== PC P-18:0_16:0 ==

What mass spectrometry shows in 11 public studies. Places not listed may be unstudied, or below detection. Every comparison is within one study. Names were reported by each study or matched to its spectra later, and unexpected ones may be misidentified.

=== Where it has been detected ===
• epidermis (Epinephelus fuscoguttatus x Epinephelus lanceolatus) | 1 study
• HEK293T cells (Homo sapiens) | 1 study
• SH-SY5Y cells (Homo sapiens) | 1 study
• A2780/DDP cells (Homo sapiens) | 1 study
• HepG2 cells (Homo sapiens) | 1 study
• blood plasma (Homo sapiens) | 1 study
• follicular fluid (Homo sapiens) | 1 study
• hematopoietic stem cells (Mus musculus) | 1 study
• retina (Mus musculus) | 1 study
• alveolar macrophages (Mus musculus) | 1 study
• blood plasma (Rattus norvegicus) | 1 study